# Polar metabolites in human U-373 MG glioblastoma cells (HILIC, negative mode)

U-373 MG is a human glioblastoma cell line, grown here as an adherent monolayer in DMEM with fetal calf serum. Cell pellets were extracted with a methanol/ethanol/water mixture and analysed by hydrophilic-interaction LC-MS/MS in negative ion mode. The study counts this line among its mesenchymal glioblastoma models, a subgroup it associates with L-fucose accumulation and protein core fucosylation.

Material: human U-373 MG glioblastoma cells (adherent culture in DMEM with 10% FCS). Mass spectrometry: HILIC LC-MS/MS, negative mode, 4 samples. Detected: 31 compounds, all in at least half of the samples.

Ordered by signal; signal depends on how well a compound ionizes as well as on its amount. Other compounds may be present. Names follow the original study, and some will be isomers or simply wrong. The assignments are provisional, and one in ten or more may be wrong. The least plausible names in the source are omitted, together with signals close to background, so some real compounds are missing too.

- Pyroglutamic acid
- N-Acetylneuraminic acid
- Isoleucine
- AMP
- Glutamic acid
- 2-Oxobutanoic acid
- Valine
- Arginine
- Glutathione
- Creatine
- Taurine
- Deoxyuridine
- UMP
- Histidine
- Glycerol 3-phosphate
- Malic acid
- Fucose
- Ribose 5-phosphate
- GMP
- Glycine
- Serine
- Ornithine
- Tryptophan
- Phosphoenolpyruvic acid
- Inosine
- Citrulline
- ADP
- 3-Phosphoglyceric acid
- Pantothenic acid
- N-Acetylputrescine
- N-Acetylglutamic acid

Pyroglutamic acid and N-acetylneuraminic acid (sialic acid) top the list, and the pyroglutamate signal may partly come from in-source cyclization of glutamine or glutamate. Glutathione, fucose and several nucleotides are also detected. The widely distributed U-373 MG stock has been shown to derive from the U251 glioblastoma line.